Serum metabolites of female C57BL/6J mice given cecal contents from sedentary donors and then hindlimb immobilization [1-264 of 794]

Adult female mice had their gut microbiota cleared with oral polyethylene glycol. They then received repeated oral transfers of cecal contents from sedentary donor mice over five weeks, followed by 10 days of casting of one hindlimb to induce muscle atrophy. Serum collected at sacrifice was profiled by untargeted LC-MS/MS.

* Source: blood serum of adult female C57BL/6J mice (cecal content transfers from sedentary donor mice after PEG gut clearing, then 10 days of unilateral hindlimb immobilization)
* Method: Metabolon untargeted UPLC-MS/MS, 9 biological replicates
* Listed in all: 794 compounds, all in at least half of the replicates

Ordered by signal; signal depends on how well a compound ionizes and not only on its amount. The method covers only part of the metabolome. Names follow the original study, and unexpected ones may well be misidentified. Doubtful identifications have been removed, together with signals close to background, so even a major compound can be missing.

| Rank | Metabolite | Found in |
| --- | --- | --- |
| 1 | Palmitic acid | 9/9 |
| 2 | Glutamine | 9/9 |
| 3 | Creatine | 9/9 |
| 4 | Arginine | 9/9 |
| 5 | Linoleic acid | 9/9 |
| 6 | PC 18:0_18:2 (tentative) | 9/9 |
| 7 | PC 16:0_18:2 | 9/9 |
| 8 | Leucine | 9/9 |
| 9 | Oleic acid or Vaccenic acid | 9/9 |
| 10 | LPC 16:0 | 9/9 |
| 11 | Tryptophan | 9/9 |
| 12 | Glucose | 9/9 |
| 13 | Lactic acid | 9/9 |
| 14 | PC 18:0_20:4 | 9/9 |
| 15 | LPC 18:2 | 9/9 |
| 16 | Isoleucine | 9/9 |
| 17 | Valine | 9/9 |
| 18 | Stearic acid | 9/9 |
| 19 | Phenylalanine | 9/9 |
| 20 | CAR 2:0 | 9/9 |
| 21 | Lysine | 9/9 |
| 22 | PC 16:0_20:4 | 9/9 |
| 23 | LPC 18:0 | 9/9 |
| 24 | Alanine | 9/9 |
| 25 | Proline | 9/9 |
| 26 | Betaine | 9/9 |
| 27 | Carnitine | 9/9 |
| 28 | PC 16:0_22:6 | 9/9 |
| 29 | Methionine | 9/9 |
| 30 | Citrulline | 9/9 |
| 31 | Threonine | 9/9 |
| 32 | PC 16:0_18:1 | 9/9 |
| 33 | Tyrosine | 9/9 |
| 34 | LPC 20:4 (tentative) | 9/9 |
| 35 | PC 18:0_22:6 | 9/9 |
| 36 | 5-Aminovaleric acid betaine | 9/9 |
| 37 | LPC 18:1 | 9/9 |
| 38 | Glycerophosphocholine | 9/9 |
| 39 | SM 18:1;O2/24:1 or SM 18:2;O2/24:0 (tentative) | 9/9 |
| 40 | Citric acid | 9/9 |
| 41 | PC 18:2_18:2 | 9/9 |
| 42 | Choline | 9/9 |
| 43 | PC 18:1_18:2 (tentative) | 9/9 |
| 44 | PC 18:0_18:1 | 9/9 |
| 45 | Urea | 9/9 |
| 46 | Arachidonic acid | 9/9 |
| 47 | Cholesterol | 9/9 |
| 48 | PC 18:0_20:3 (tentative) | 9/9 |
| 49 | LPC 22:6 (tentative) | 9/9 |
| 50 | Sulfate (tentative) | 9/9 |
| 51 | Serine | 9/9 |
| 52 | Taurine | 9/9 |
| 53 | Ornithine | 9/9 |
| 54 | Palmitoleic acid | 9/9 |
| 55 | Asparagine | 9/9 |
| 56 | PC 16:0_20:3 (tentative) | 8/9 |
| 57 | SM 34:1;O2 | 9/9 |
| 58 | Glutamic acid | 9/9 |
| 59 | alpha-Tocopherol | 9/9 |
| 60 | Docosahexaenoic acid | 9/9 |
| 61 | Threonic acid | 9/9 |
| 62 | 3-Hydroxybutyric acid | 9/9 |
| 63 | FA 18:3 | 9/9 |
| 64 | Oleamide | 9/9 |
| 65 | PC 18:2_20:4 (tentative) | 9/9 |
| 66 | Indoxyl sulfate | 9/9 |
| 67 | Heme | 9/9 |
| 68 | Fructoselysine | 9/9 |
| 69 | N6-Methyllysine | 9/9 |
| 70 | Glycine | 9/9 |
| 71 | Uric acid | 9/9 |
| 72 | Creatinine | 9/9 |
| 73 | PC 18:1_22:6 (tentative) | 9/9 |
| 74 | PI 18:0_20:4 | 9/9 |
| 75 | Serotonin | 9/9 |
| 76 | PC 16:1_18:2 (tentative) | 9/9 |
| 77 | Trigonelline | 9/9 |
| 78 | PC 17:0_18:2 (tentative) | 9/9 |
| 79 | SM 42:3;O2 (tentative) | 9/9 |
| 80 | Phenol sulfate | 9/9 |
| 81 | gamma-Glu-Gln | 9/9 |
| 82 | PC 16:0_16:0 | 9/9 |
| 83 | SM 18:1;O2/22:0 (tentative) | 9/9 |
| 84 | MG 18:2 | 9/9 |
| 85 | Allantoin | 9/9 |
| 86 | Myristic acid | 9/9 |
| 87 | ADMA or SDMA | 9/9 |
| 88 | PC 16:0_20:5 (tentative) | 9/9 |
| 89 | Indole-3-propionic acid | 9/9 |
| 90 | Ergothioneine | 9/9 |
| 91 | FA 20:1 | 9/9 |
| 92 | Trimethylamine N-oxide | 9/9 |
| 93 | Pipecolic acid | 9/9 |
| 94 | PC 16:0_18:0 | 9/9 |
| 95 | 1,5-Anhydroglucitol | 9/9 |
| 96 | Stachydrine | 9/9 |
| 97 | SM 18:1;O2/24:0 | 9/9 |
| 98 | PC 38:2 (tentative) | 9/9 |
| 99 | Succinic acid | 9/9 |
| 100 | N6,N6,N6-Trimethyllysine | 9/9 |
| 101 | trans-4-Hydroxyproline | 9/9 |
| 102 | FA 20:3 | 9/9 |
| 103 | Phosphocholine | 9/9 |
| 104 | PC 18:0_22:5 (tentative) | 9/9 |
| 105 | 3-Ureidopropionic acid | 9/9 |
| 106 | Equol sulfate | 9/9 |
| 107 | Histidine | 9/9 |
| 108 | Dimethylglycine | 9/9 |
| 109 | 3-Hydroxyisobutyric acid | 9/9 |
| 110 | 2-Oxoglutaric acid | 9/9 |
| 111 | CAR 4:0 | 9/9 |
| 112 | PE 18:0_20:4 | 9/9 |
| 113 | SM 18:2;O2/16:0 or SM 18:1;O2/16:1 (tentative) | 9/9 |
| 114 | Malic acid | 9/9 |
| 115 | PC 16:0_18:3 (tentative) | 9/9 |
| 116 | Deoxycarnitine | 9/9 |
| 117 | 4-Hydroxybutyric acid | 9/9 |
| 118 | CAR 3:0 | 9/9 |
| 119 | 1-Methylhistidine | 9/9 |
| 120 | Hippuric acid | 9/9 |
| 121 | LPC 16:1 (tentative) | 9/9 |
| 122 | SM 18:1;O2/23:0 (tentative) | 9/9 |
| 123 | Cysteine-glutathione disulfide | 9/9 |
| 124 | N6,N6-Dimethyllysine | 9/9 |
| 125 | SM 18:1;O2/22:1 or SM 18:2;O2/22:0 or SM 16:1;O2/24:1 (tentative) | 9/9 |
| 126 | PE 18:0_18:2 (tentative) | 9/9 |
| 127 | Pyruvic acid | 9/9 |
| 128 | Pantothenic acid | 9/9 |
| 129 | Hydrocinnamic acid | 9/9 |
| 130 | MG 18:1 | 9/9 |
| 131 | FA 22:5 | 9/9 |
| 132 | LPE 18:2 (tentative) | 9/9 |
| 133 | Phosphate | 9/9 |
| 134 | 2-Aminobutyric acid | 9/9 |
| 135 | LPC 16:0 (tentative) | 9/9 |
| 136 | LPE 22:6 (tentative) | 9/9 |
| 137 | Uridine | 9/9 |
| 138 | LPE 20:4 (tentative) | 9/9 |
| 139 | SM 33:1;O2 (tentative) | 9/9 |
| 140 | PC O-16:0/18:2 (tentative) | 9/9 |
| 141 | FA 20:2 | 9/9 |
| 142 | DG 18:2_18:2 (tentative) | 9/9 |
| 143 | CAR 18:1 | 9/9 |
| 144 | PE P-18:0/22:6 (tentative) | 9/9 |
| 145 | 3-Methyl-2-oxovaleric acid | 9/9 |
| 146 | myo-Inositol | 9/9 |
| 147 | Heptadecanoic acid | 9/9 |
| 148 | Methionine sulfoxide | 9/9 |
| 149 | Erythronic acid (tentative) | 9/9 |
| 150 | Gulonic acid (tentative) | 9/9 |
| 151 | Nonanoic acid | 9/9 |
| 152 | PC 16:0_16:1 (tentative) | 9/9 |
| 153 | Aspartic acid | 9/9 |
| 154 | PE P-18:0/20:4 (tentative) | 9/9 |
| 155 | DG 18:1_18:2 | 9/9 |
| 156 | HexCer 18:1;O2/24:1 (tentative) | 9/9 |
| 157 | SM 41:2;O2 (tentative) | 9/9 |
| 158 | beta-Muricholic acid | 9/9 |
| 159 | PC 18:2_18:3 (tentative) | 9/9 |
| 160 | Glyceric acid | 9/9 |
| 161 | PE 16:0_22:6 (tentative) | 9/9 |
| 162 | CAR 16:0 | 9/9 |
| 163 | Anserine | 9/9 |
| 164 | N1-Methyl-4-pyridone-3-carboxamide | 9/9 |
| 165 | Glycerol | 9/9 |
| 166 | Arachidic acid | 9/9 |
| 167 | Ketoleucine | 9/9 |
| 168 | LPE 18:0 | 9/9 |
| 169 | DG 18:2_20:4 (tentative) | 9/9 |
| 170 | HexCer 18:1;O2/16:0 | 9/9 |
| 171 | PC 15:0_18:2 (tentative) | 9/9 |
| 172 | LPE 16:0 | 9/9 |
| 173 | Nicotinamide | 9/9 |
| 174 | Urocanic acid | 9/9 |
| 175 | Bilirubin | 9/9 |
| 176 | N,N-Dimethylalanine | 9/9 |
| 177 | Pentadecanoic acid | 9/9 |
| 178 | EPA | 9/9 |
| 179 | gamma-Glu-Gly | 9/9 |
| 180 | beta-Alanine | 9/9 |
| 181 | Catechol sulfate | 9/9 |
| 182 | LPI 20:4 (tentative) | 9/9 |
| 183 | FA 22:4 | 9/9 |
| 184 | Carnosine | 9/9 |
| 185 | SM 38:1;O2 (tentative) | 9/9 |
| 186 | Xanthine | 7/9 |
| 187 | SM 18:1;O2/18:0 | 9/9 |
| 188 | LPC 18:3 (tentative) | 9/9 |
| 189 | DG 18:2_22:6 (tentative) | 9/9 |
| 190 | Pyroglutamic acid | 9/9 |
| 191 | Aconitic acid | 9/9 |
| 192 | Palmitamide | 9/9 |
| 193 | CAR 18:2 (tentative) | 9/9 |
| 194 | FA 12:1 (tentative) | 9/9 |
| 195 | Mannose | 9/9 |
| 196 | Pyridoxal | 9/9 |
| 197 | PE 16:0_20:4 (tentative) | 9/9 |
| 198 | DG 16:0_18:2 (tentative) | 9/9 |
| 199 | Homoarginine | 7/9 |
| 200 | PI 16:0_20:4 (tentative) | 9/9 |
| 201 | PC 18:0_22:4 (tentative) | 9/9 |
| 202 | Glycerol 3-phosphate | 9/9 |
| 203 | LPC 20:1 (tentative) | 9/9 |
| 204 | gamma-Glu-Leu | 9/9 |
| 205 | PE P-16:0/22:6 (tentative) | 9/9 |
| 206 | Indolelactic acid | 9/9 |
| 207 | PC 18:0_18:0 | 9/9 |
| 208 | FA 17:1 | 9/9 |
| 209 | Cytidine | 9/9 |
| 210 | Oxalic acid | 9/9 |
| 211 | Thymidine | 9/9 |
| 212 | PI 18:0_18:2 | 9/9 |
| 213 | PC P-16:0/22:6 (tentative) | 9/9 |
| 214 | FA 14:1 | 9/9 |
| 215 | SM 18:0;O2/16:0 (tentative) | 9/9 |
| 216 | PC P-16:0/20:4 (tentative) | 9/9 |
| 217 | LPC 19:0 | 9/9 |
| 218 | PC 17:0_18:1 (tentative) | 9/9 |
| 219 | PC P-18:0/22:6 (tentative) | 9/9 |
| 220 | LPC 20:2 (tentative) | 9/9 |
| 221 | PC O-18:0/20:4 (tentative) | 9/9 |
| 222 | FA 14:2 (tentative) | 9/9 |
| 223 | PC O-16:0/16:0 (tentative) | 9/9 |
| 224 | Lauric acid | 9/9 |
| 225 | Phenylacetylglycine | 9/9 |
| 226 | PE 18:0_22:6 (tentative) | 9/9 |
| 227 | LPE 18:1 | 9/9 |
| 228 | CAR 4:0;OH | 9/9 |
| 229 | gamma-Glu-Cit (tentative) | 9/9 |
| 230 | Kynurenine | 9/9 |
| 231 | FA 16:2 | 9/9 |
| 232 | PE 18:1_20:4 (tentative) | 9/9 |
| 233 | gamma-Glu-Lys | 9/9 |
| 234 | 1-Methylhistamine | 9/9 |
| 235 | LPC 20:3 (tentative) | 9/9 |
| 236 | Pseudouridine | 9/9 |
| 237 | 2,3-Dihydroxybutyric acid | 9/9 |
| 238 | LPC 20:0 | 9/9 |
| 239 | Acetylglycine | 9/9 |
| 240 | PE P-18:0/18:2 (tentative) | 9/9 |
| 241 | Pro-Hyp | 9/9 |
| 242 | Fructose | 9/9 |
| 243 | PC P-16:0/18:2 (tentative) | 9/9 |
| 244 | 3-Hydroxy-3-methylglutaric acid | 9/9 |
| 245 | Inosine | 9/9 |
| 246 | N-Acetylglutamine | 9/9 |
| 247 | gamma-Glu-Thr | 9/9 |
| 248 | PC 20:0_20:4 (tentative) | 9/9 |
| 249 | Taurocholic acid | 9/9 |
| 250 | Deoxycholic acid | 9/9 |
| 251 | 12-HETE | 9/9 |
| 252 | DG 18:1_20:4 (tentative) | 9/9 |
| 253 | PE 16:0_18:2 | 9/9 |
| 254 | LPI 18:0 | 9/9 |
| 255 | Campesterol | 9/9 |
| 256 | N-Acetylserine | 9/9 |
| 257 | 3-Methyl-2-oxobutanoic acid | 9/9 |
| 258 | LPC 15:0 (tentative) | 9/9 |
| 259 | PE P-16:0/20:4 (tentative) | 9/9 |
| 260 | SM 18:2;O2/24:2 (tentative) | 9/9 |
| 261 | Hercynine (tentative) | 9/9 |
| 262 | Cholic acid | 9/9 |
| 263 | Cer 18:1;O2/16:0 | 9/9 |
| 264 | Nonadecanoic acid | 9/9 |

The most intense signals are typical circulating metabolites: free fatty acids such as palmitic and linoleic acid, amino acids led by glutamine, and phosphatidylcholines and lysophosphatidylcholines. Microbially derived compounds such as indoxyl sulfate, p-cresol sulfate, hippuric acid and equol sulfate are also detected. This reflects the host-microbe co-metabolism expected in serum.